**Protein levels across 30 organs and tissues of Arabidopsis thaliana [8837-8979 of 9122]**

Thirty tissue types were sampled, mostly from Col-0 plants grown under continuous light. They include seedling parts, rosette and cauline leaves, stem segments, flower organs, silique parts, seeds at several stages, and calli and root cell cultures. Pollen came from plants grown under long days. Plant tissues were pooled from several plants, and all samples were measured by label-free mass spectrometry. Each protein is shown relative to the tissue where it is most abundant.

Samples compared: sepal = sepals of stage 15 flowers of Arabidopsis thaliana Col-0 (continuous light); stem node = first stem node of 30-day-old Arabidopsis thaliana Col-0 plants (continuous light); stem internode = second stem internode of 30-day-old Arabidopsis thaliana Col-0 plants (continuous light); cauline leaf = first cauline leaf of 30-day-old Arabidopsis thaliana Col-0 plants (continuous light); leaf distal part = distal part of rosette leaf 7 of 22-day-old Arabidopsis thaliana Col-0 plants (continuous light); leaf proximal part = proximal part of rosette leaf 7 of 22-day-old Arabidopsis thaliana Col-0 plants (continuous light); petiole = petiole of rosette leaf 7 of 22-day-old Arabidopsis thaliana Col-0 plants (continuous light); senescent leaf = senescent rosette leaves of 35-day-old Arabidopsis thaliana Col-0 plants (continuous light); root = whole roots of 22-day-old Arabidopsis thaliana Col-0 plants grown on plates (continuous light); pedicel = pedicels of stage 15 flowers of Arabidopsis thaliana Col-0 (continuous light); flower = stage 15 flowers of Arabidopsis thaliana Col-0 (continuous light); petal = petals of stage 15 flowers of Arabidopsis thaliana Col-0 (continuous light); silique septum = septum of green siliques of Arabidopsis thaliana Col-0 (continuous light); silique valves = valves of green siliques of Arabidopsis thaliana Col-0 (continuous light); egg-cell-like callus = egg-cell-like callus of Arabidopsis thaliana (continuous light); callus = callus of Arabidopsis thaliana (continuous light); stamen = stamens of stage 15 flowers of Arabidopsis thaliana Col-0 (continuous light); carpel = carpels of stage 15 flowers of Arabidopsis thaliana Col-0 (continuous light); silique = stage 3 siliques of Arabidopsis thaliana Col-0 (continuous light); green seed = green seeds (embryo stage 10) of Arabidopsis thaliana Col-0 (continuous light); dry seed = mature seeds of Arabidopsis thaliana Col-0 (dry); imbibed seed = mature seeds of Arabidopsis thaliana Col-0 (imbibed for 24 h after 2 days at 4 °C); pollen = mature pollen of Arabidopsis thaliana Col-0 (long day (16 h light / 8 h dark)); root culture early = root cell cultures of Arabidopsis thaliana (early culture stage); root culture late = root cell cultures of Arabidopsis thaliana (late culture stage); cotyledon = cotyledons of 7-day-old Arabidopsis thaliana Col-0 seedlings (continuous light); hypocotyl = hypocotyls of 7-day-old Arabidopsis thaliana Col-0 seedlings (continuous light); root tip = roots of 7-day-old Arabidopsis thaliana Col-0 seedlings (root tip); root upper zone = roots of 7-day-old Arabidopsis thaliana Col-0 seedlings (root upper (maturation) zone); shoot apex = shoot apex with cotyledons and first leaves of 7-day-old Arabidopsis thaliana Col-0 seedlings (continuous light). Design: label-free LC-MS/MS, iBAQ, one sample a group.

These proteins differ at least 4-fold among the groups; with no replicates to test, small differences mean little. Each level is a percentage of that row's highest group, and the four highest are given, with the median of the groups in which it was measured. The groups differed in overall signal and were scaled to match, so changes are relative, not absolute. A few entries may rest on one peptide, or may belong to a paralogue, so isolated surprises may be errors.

| gene name | protein name | levels |
| --- | --- | --- |
| SCYL2B | SCY1-like protein 2 B | pollen (100), green seed (76), root tip (64), stamen (64), median of 30 (38) |
| At1g04090 | Hypothetical protein At1g04090 | pollen (100), stamen (15), dry seed (5), petal (4), median of 19 (2) |
| At1g18660 | (thale cress) hypothetical protein | shoot apex (100), petal (95), cotyledon (92), leaf proximal part (92), median of 30 (43) |
| CYP65 | Peptidyl-prolyl cis-trans isomerase CYP65 | callus (100), root culture late (98), root culture early (75), carpel (74), median of 30 (47) |
| PME60 | Probable pectinesterase/pectinesterase inhibitor 60 | green seed (100), imbibed seed (83), dry seed (49), root tip (14), median of 23 (1) |
| At1g51580 | (thale cress) hypothetical protein | root culture early (100), root culture late (82), callus (62), egg-cell-like callus (50), median of 30 (21) |
| POT7 | Potassium transporter 7 | pollen (100), dry seed (65), senescent leaf (59), silique valves (58), median of 30 (33) |
| AT4G13680 |  | root culture early (100), egg-cell-like callus (62), pedicel (60), petiole (51), median of 25 (4) |
| UBA2B | UBP1-associated protein 2B | egg-cell-like callus (100), root culture late (94), root culture early (76), carpel (55), median of 30 (24) |
| At1g59520 | (thale cress) hypothetical protein | dry seed (100), green seed (78), imbibed seed (74), stem internode (70), median of 30 (38) |
| At1g05950 | DRBM domain-containing protein | egg-cell-like callus (100), imbibed seed (13), carpel (10), silique (5), median of 26 (1) |
| AT3G06670 |  | egg-cell-like callus (100), callus (83), carpel (79), root culture early (71), median of 30 (44) |
| At1g03280 | TFIIE-alpha 1 | stem node (100), petal (62), leaf proximal part (59), egg-cell-like callus (58), median of 30 (46) |
| At3g18100 | MYB transcription factor | silique septum (100), carpel (6), silique (4), silique valves (3), median of 26 (<1) |
| At4g39955 | Alpha/beta-Hydrolases superfamily protein | silique valves (100), silique septum (52), callus (36), sepal (30), median of 26 (9) |
| At1g75150 | DNA ligase-like protein | egg-cell-like callus (100), petal (40), carpel (3), root culture early (3), median of 21 (<1) |
| At4g10360 | AT4G10360 protein | senescent leaf (100), root culture early (98), cotyledon (95), root (93), median of 30 (41) |
| PME7 | Probable pectinesterase/pectinesterase inhibitor 7 | root (100), root upper zone (92), callus (62), root tip (55), median of 25 (14) |
| PME52 | Putative pectinesterase 52 | silique septum (100), silique valves (14), green seed (4), root upper zone (2), median of 6 (2) |
| At3g61490 | Pectin lyase-like superfamily protein | green seed (100), flower (75), carpel (67), shoot apex (66), median of 29 (9) |
| At1g66510 | AAR2 protein family | pollen (100), root culture early (82), egg-cell-like callus (72), root culture late (29), median of 30 (11) |
| At4g35670 | Polygalacturonase | dry seed (100), pollen (73), stamen (11), root upper zone (10), median of 15 (2) |
| At3g28670 | At3g28670 | pollen (100), green seed (85), root culture early (61), imbibed seed (55), median of 30 (29) |
| At1g16960 | DC-UbP/UBTD2 N-terminal domain-containing protein | silique valves (100), sepal (63), petal (53), cauline leaf (52), median of 28 (20) |
| SUS5 | Sucrose synthase 5 | stem internode (100), stem node (72), silique septum (66), root (48), median of 30 (12) |
| ELP2 | Elongator complex protein 2 | callus (100), egg-cell-like callus (96), root culture early (94), root tip (79), median of 30 (27) |
| At3g15800 | glucan endo-1,3-beta-D-glucosidase | silique septum (100), stem node (70), stem internode (42), petal (38), median of 27 (15) |
| BHLH128 | Transcription factor bHLH128 | leaf proximal part (100), senescent leaf (91), stem node (82), leaf distal part (71), median of 29 (36) |
| PP2B11 | F-box protein PP2-B11 | pollen (100), egg-cell-like callus (44), stamen (41), root culture late (21), median of 26 (6) |
| ESP3 | Pre-mRNA-splicing factor ATP-dependent RNA helicase DEAH1 | root culture early (100), root culture late (80), egg-cell-like callus (73), imbibed seed (55), median of 30 (31) |
| ATG8I | Autophagy-related protein 8i | senescent leaf (100), dry seed (49), pollen (30), green seed (16), median of 28 (5) |
| TOP1A | DNA topoisomerase 1 alpha | root culture early (100), carpel (91), callus (81), petal (72), median of 30 (33) |
| At4g39860 | DUF4057 domain-containing protein | silique (100), carpel (72), green seed (72), root culture early (66), median of 29 (26) |
| At5g41330 | BTB/POZ domain-containing protein At5g41330 | imbibed seed (100), silique septum (57), petal (56), silique valves (54), median of 30 (32) |
| AT4G10030 |  | green seed (100), petiole (56), leaf distal part (47), leaf proximal part (43), median of 28 (19) |
| At1g79270 | YTH domain-containing family protein | root tip (100), root upper zone (91), sepal (83), petal (73), median of 29 (18) |
| UPF3 | Regulator of nonsense transcripts UPF3 | egg-cell-like callus (100), root culture early (96), pollen (94), root culture late (82), median of 30 (37) |
| NAC081 | Protein ATAF2 | callus (100), hypocotyl (65), senescent leaf (64), cotyledon (62), median of 25 (9) |
| At4g17370 | Oxidoreductase family protein | leaf proximal part (100), senescent leaf (93), cotyledon (92), leaf distal part (92), median of 30 (27) |
| WDR5B | COMPASS-like H3K4 histone methylase component WDR5B | root culture early (100), root culture late (61), pollen (39), stamen (15), median of 28 (7) |
| At5g62280 | (thale cress) hypothetical protein | cotyledon (100), leaf distal part (48), petiole (28), senescent leaf (23), median of 18 (5) |
| CLT3 | Protein CLT3, chloroplastic | senescent leaf (100), root (84), green seed (44), hypocotyl (36), median of 27 (7) |
| TAF5 | Transcription initiation factor TFIID subunit 5 | dry seed (100), egg-cell-like callus (74), carpel (49), root culture early (40), median of 30 (20) |
| AAE16 | Probable acyl-activating enzyme 16, chloroplastic | sepal (100), senescent leaf (96), petal (48), stamen (40), median of 29 (6) |
| AT5G07810 |  | dry seed (100), imbibed seed (30), root culture early (14), root culture late (6), median of 22 (<1) |
| TOC120 | Translocase of chloroplast 120, chloroplastic | pollen (100), carpel (44), stamen (43), pedicel (38), median of 30 (21) |
| OSCA1 | Hyperosmolality-gated Ca2+ permeable channel 1.1 | leaf proximal part (100), silique valves (83), leaf distal part (71), cotyledon (70), median of 30 (42) |
| SRPK4 |  | egg-cell-like callus (100), pollen (38), root culture early (15), root upper zone (14), median of 29 (10) |
| AT2G17240 |  | pedicel (100), silique (79), carpel (50), cotyledon (32), median of 27 (9) |
| At5g39180 | Germin-like protein subfamily 1 member 19 | callus (100), silique valves (71), root (66), green seed (45), median of 11 (12) |
| At2g20710 | Pentatricopeptide repeat-containing protein At2g20710, mitochondrial | root upper zone (100), egg-cell-like callus (41), carpel (18), root culture late (15), median of 29 (4) |
| RSA1 | Protein SHORT ROOT IN SALT MEDIUM 1 | root culture early (100), root culture late (89), carpel (45), egg-cell-like callus (39), median of 30 (25) |
| ENT7 | Equilibrative nucleotide transporter 7 | pollen (100), shoot apex (4), petal (3), stamen (3), median of 7 (3) |
| At5g55950 | Nucleotide-sugar uncharacterized transporter 2 | pollen (100), stamen (20), green seed (4), stem internode (3), median of 14 (2) |
| FAO3 | Long-chain-alcohol oxidase FAO3 | carpel (100), silique (73), flower (67), stamen (56), median of 29 (17) |
| At3g62400 | Cytochrome c oxidase subunit 5C-2 | pollen (100), sepal (30), flower (19), silique septum (16), median of 14 (10) |
| At1g66940 | non-specific serine/threonine protein kinase | leaf distal part (100), cauline leaf (97), cotyledon (85), shoot apex (81), median of 23 (31) |
| At5g44660 | Uncharacterized protein | cotyledon (100), leaf distal part (51), stem internode (45), leaf proximal part (31), median of 22 (3) |
| RLP55 | Receptor-like protein 55 | green seed (100), dry seed (60), imbibed seed (32), silique valves (3), median of 16 (<1) |
| VPS20.1 | Vacuolar protein sorting-associated protein 20 homolog 1 | pollen (100), silique valves (46), sepal (44), pedicel (42), median of 30 (18) |
| At5g53045 | At5g53043 | egg-cell-like callus (100), leaf distal part (53), shoot apex (50), petiole (48), median of 26 (16) |
| EDR2 | Protein ENHANCED DISEASE RESISTANCE 2 | pollen (100), senescent leaf (98), stamen (85), stem node (50), median of 30 (26) |
| At3g29635 | Anthocyanin acyltransferase-like protein | shoot apex (100), egg-cell-like callus (78), root culture late (63), petiole (61), median of 30 (20) |
| At4g33120 | Uncharacterized protein | cotyledon (100), shoot apex (87), sepal (60), root tip (51), median of 30 (16) |
| At4g13615 | At4g13612 | green seed (100), stem internode (57), stem node (21), pedicel (14), median of 16 (3) |
| PER61 | Probable peroxidase 61 | root tip (100), root (41), callus (27), root upper zone (26), median of 24 (1) |
| FOX5 | Berberine bridge enzyme-like 7 | senescent leaf (100), cauline leaf (20), callus (18), egg-cell-like callus (17), median of 30 (6) |
| ELD1 | Glycosyltransferase-like KOBITO 1 | shoot apex (100), pedicel (92), root tip (89), pollen (89), median of 30 (48) |
| At5g22080 | Chaperone DnaJ-domain superfamily protein | silique (100), carpel (93), root culture early (59), root culture late (51), median of 30 (26) |
| RBM25 | RNA-binding motif protein 25 | green seed (100), callus (76), root culture late (72), egg-cell-like callus (71), median of 30 (42) |
| ZFP2 | Zinc finger protein 2 | silique septum (100), silique valves (57), silique (41), pedicel (35), median of 21 (4) |
| At1g69680 | (thale cress) hypothetical protein | root culture early (100), imbibed seed (63), silique valves (46), silique septum (40), median of 30 (22) |
| At1g80940 | F23A5.30 protein | green seed (100), dry seed (92), cauline leaf (86), sepal (77), median of 29 (35) |
| CID3 | Polyadenylate-binding protein-interacting protein 3 | root culture early (100), root upper zone (90), carpel (62), pollen (62), median of 30 (41) |
| At5g26880 | AGL26 | cotyledon (100), shoot apex (87), leaf distal part (62), egg-cell-like callus (60), median of 27 (28) |
| ARP3 | Actin-related protein 3 | pollen (100), stem internode (72), petal (62), stamen (56), median of 30 (36) |
| ADF5 | Actin-depolymerizing factor 5 | silique valves (100), dry seed (86), root culture late (74), flower (69), median of 30 (25) |
| HAM1 | Histone acetyltransferase of the MYST family 1 | carpel (100), root culture late (61), silique (53), petal (52), median of 30 (14) |
| At1g76590 | AT1G76590 protein | cauline leaf (100), shoot apex (43), stem node (28), imbibed seed (8), median of 12 (3) |
| DOX2 | Alpha-dioxygenase 2 | green seed (100), dry seed (60), stamen (42), silique valves (39), median of 30 (5) |
| HDG7 | Homeobox-leucine zipper protein HDG7 | root culture early (100), callus (27), root culture late (7), egg-cell-like callus (3), median of 17 (<1) |
| At3g09540 | Pectate lyase | stem node (100), stem internode (92), pedicel (78), root (76), median of 30 (17) |
| CDS4 | Phosphatidate cytidylyltransferase 4, chloroplastic | imbibed seed (100), stem internode (17), dry seed (13), senescent leaf (12), median of 29 (3) |
| AGO10 | Protein argonaute 10 | dry seed (100), imbibed seed (65), callus (20), egg-cell-like callus (19), median of 30 (3) |
| PNG1 | Peptide-N(4)-(N-acetyl-beta-glucosaminyl)asparagine amidase | senescent leaf (100), leaf proximal part (81), stem node (73), cauline leaf (71), median of 30 (44) |
| VAD1 | Protein VASCULAR ASSOCIATED DEATH 1, chloroplastic | senescent leaf (100), hypocotyl (77), stem internode (75), stem node (72), median of 30 (36) |
| RKD2 | Protein RKD2 | egg-cell-like callus (100), imbibed seed (8), dry seed (5), sepal (5), median of 15 (1) |
| XRCC4 | DNA repair protein XRCC4 | root culture late (100), root culture early (69), callus (62), root tip (47), median of 30 (26) |
| At2g43235 | Phosphoribosylformylglycinamidine synthase | cauline leaf (100), leaf proximal part (70), shoot apex (62), silique valves (62), median of 30 (25) |
| At3g28040 | Probably inactive leucine-rich repeat receptor-like protein kinase At3g28040 | petal (100), cauline leaf (96), leaf proximal part (63), leaf distal part (60), median of 29 (10) |
| NUDT11 | Nudix hydrolase 11 | petal (100), stem internode (67), stem node (56), stamen (52), median of 27 (9) |
| HUB1 | E3 ubiquitin-protein ligase BRE1-like 1 | shoot apex (100), root culture early (49), root culture late (35), egg-cell-like callus (19), median of 30 (7) |
| FKBP43 | Peptidyl-prolyl cis-trans isomerase FKBP43 | root culture early (100), root culture late (35), callus (27), root tip (21), median of 23 (4) |
| At5g17160 | Aspartic/glutamic acid-rich protein | root culture early (100), senescent leaf (36), root tip (18), root culture late (9), median of 25 (3) |
| LCAT4 | Lecithin-cholesterol acyltransferase-like 4 | senescent leaf (100), dry seed (49), imbibed seed (34), pollen (31), median of 30 (9) |
| DRB1 | Double-stranded RNA-binding protein 1 | root culture early (100), egg-cell-like callus (73), carpel (54), silique (50), median of 30 (10) |
| At5g14650 | Pectin lyase-like superfamily protein | root (100), root upper zone (16), senescent leaf (12), callus (2), median of 10 (<1) |
| NUP1 | Nuclear pore complex protein NUP1 | root culture early (100), egg-cell-like callus (94), dry seed (84), imbibed seed (83), median of 30 (39) |
| ENODL18 | Early nodulin-like protein 18 | root tip (100), petal (54), root (46), root upper zone (43), median of 25 (13) |
| At4g27350 | Membrane lipoprotein lipid attachment site-like protein, putative (DUF1223) | egg-cell-like callus (100), callus (99), stamen (83), pollen (74), median of 25 (9) |
| At4g06599 | Ubiquitin-like domain-containing CTD phosphatase | dry seed (100), egg-cell-like callus (89), imbibed seed (83), silique septum (78), median of 30 (33) |
| CDKB2-1 | Cyclin-dependent kinase B2-1 | root culture early (100), carpel (61), silique (44), root tip (27), median of 28 (9) |
| XTH16 | Probable xyloglucan endotransglucosylase/hydrolase protein 16 | carpel (100), silique (84), root tip (54), shoot apex (54), median of 28 (9) |
| TFCD | Tubulin-folding cofactor D | pollen (100), root culture early (58), root tip (44), root (44), median of 30 (30) |
| At3g45090 | P-loop NTPase domain-containing protein LPA1 homolog 2 | pollen (100), imbibed seed (64), dry seed (29), root culture early (23), median of 29 (5) |
| ULP1A | Ubiquitin-like-specific protease 1A | silique septum (100), callus (93), sepal (22), silique (18), median of 30 (3) |
| DIR24 | Dirigent protein 24 | root (100), root upper zone (49), hypocotyl (10), root tip (1) |
| At1g28400 | F3M18.16 | root upper zone (100), root (91), hypocotyl (59), root tip (53), median of 28 (7) |
| At5g11960 | Probable magnesium transporter NIPA9 | leaf proximal part (100), root culture early (76), silique septum (72), imbibed seed (67), median of 30 (22) |
| APUM6 | Pumilio homolog 6, chloroplastic | callus (100), egg-cell-like callus (63), root culture late (61), root (53), median of 30 (29) |
| ASK18 | SKP1-like protein 18 | egg-cell-like callus (100), root culture late (81), root culture early (71), carpel (39), median of 28 (12) |
| PI | Floral homeotic protein PISTILLATA | dry seed (100), imbibed seed (84), petal (66), stamen (43), median of 17 (4) |
| LCR19 | Defensin-like protein 183 | silique (100), silique septum (44), carpel (37), cotyledon (26), median of 15 (13) |
| LUG | Transcriptional corepressor LEUNIG | root culture early (100), callus (82), carpel (81), egg-cell-like callus (80), median of 30 (26) |
| At3g09050 | 8-amino-7-oxononanoate synthase | pedicel (100), leaf distal part (72), cauline leaf (65), cotyledon (61), median of 30 (13) |
| At3g55890 | Protein yippee-like At3g55890 | leaf distal part (100), cotyledon (47), imbibed seed (36), leaf proximal part (32), median of 15 (5) |
| PAH1 | Phosphatidate phosphatase PAH1 | egg-cell-like callus (100), pollen (97), green seed (90), imbibed seed (79), median of 30 (27) |
| PPR4 | Pentatricopeptide repeat-containing protein At5g04810, chloroplastic | shoot apex (100), cotyledon (86), cauline leaf (75), leaf distal part (66), median of 30 (11) |
| CITRX | Thioredoxin-like protein CITRX, chloroplastic | cotyledon (100), leaf distal part (97), shoot apex (91), pedicel (77), median of 29 (23) |
| TIM21 | Probable mitochondrial import inner membrane translocase subunit TIM21 | callus (100), pollen (45), stamen (44), root (29), median of 30 (19) |
| TPS25 | Terpenoid synthase 25 | root (100), dry seed (51), root culture early (17), sepal (11), median of 18 (<1) |
| At5g25080 | Nuclear nucleic acid-binding protein C1D | carpel (100), root culture early (84), silique (66), callus (45), median of 30 (16) |
| SSP5 |  | silique septum (100), root culture late (70), root culture early (64), senescent leaf (36), median of 29 (16) |
| At1g05060 | (thale cress) hypothetical protein | root culture late (100), egg-cell-like callus (57), silique septum (44), pollen (28), median of 30 (7) |
| At1g32190 | palmitoyl-protein hydrolase | senescent leaf (100), egg-cell-like callus (27), petal (7), carpel (6), median of 19 (2) |
| PERK5 | Proline-rich receptor-like protein kinase PERK5 | pollen (100), stamen (12), pedicel (6), petal (3), median of 14 (1) |
| JAL12 | Jacalin-related lectin 12 | callus (100), dry seed (9), root culture late (4), green seed (2), median of 13 (<1) |
| CDA6 | Cytidine deaminase 6 | silique (100), green seed (76), carpel (75), silique valves (67), median of 27 (21) |
| At1g06990 | GDSL esterase/lipase At1g06990 | pollen (100), stamen (15), cauline leaf (4), callus (3), median of 12 (1) |
| SUB1 |  | pedicel (100), cotyledon (92), petiole (92), silique (80), median of 30 (42) |
| KIN14O | Kinesin-like protein KIN-14O | pollen (100), stamen (14), flower (1), petal (1), median of 20 (<1) |
| THAL | Protein THALLO | root culture early (100), root tip (56), egg-cell-like callus (56), root culture late (49), median of 29 (15) |
| At1g22660 | Polynucleotide adenylyltransferase family protein | egg-cell-like callus (100), root culture late (68), root culture early (41), callus (36), median of 30 (18) |
| At2g35800 | EF-hand domain-containing protein | cotyledon (100), shoot apex (95), cauline leaf (90), leaf proximal part (86), median of 30 (25) |
| At5g60590 | Threonylcarbamoyl-AMP synthase | root culture early (100), egg-cell-like callus (94), senescent leaf (66), callus (62), median of 30 (24) |
| At4g10470 | At4g10470 | green seed (100), imbibed seed (95), cotyledon (56), silique (28), median of 28 (5) |
| STP5 | Sugar transport protein 5 | green seed (100), silique septum (98), imbibed seed (93), senescent leaf (20), median of 14 (2) |
| DER1 | Derlin-1 | pollen (100), dry seed (47), root culture early (43), green seed (41), median of 24 (19) |
| EML1 | Protein EMSY-LIKE 1 | dry seed (100), callus (82), imbibed seed (73), root culture early (73), median of 30 (36) |
| KEU | SNARE-interacting protein KEULE | stem internode (100), root tip (90), stem node (83), leaf proximal part (80), median of 30 (57) |
| CYP59 | Peptidyl-prolyl cis-trans isomerase CYP59 | egg-cell-like callus (100), root culture early (91), callus (89), root culture late (81), median of 30 (51) |
| At3g24315 | Sec20 C-terminal domain-containing protein | pollen (100), dry seed (59), pedicel (52), stamen (48), median of 30 (23) |
| At1g22960 | Pentatricopeptide repeat-containing protein At1g22960, mitochondrial | leaf distal part (100), leaf proximal part (68), senescent leaf (52), cotyledon (51), median of 29 (7) |